# Parisaponin I

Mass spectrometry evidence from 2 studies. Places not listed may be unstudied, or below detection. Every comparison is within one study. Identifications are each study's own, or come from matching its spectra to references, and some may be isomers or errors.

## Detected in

• rhizome (Paris forrestii)  1 study
• rhizome (Paris polyphylla)  1 study
• rhizome (Paris polyphylla var. yunnanensis)  1 study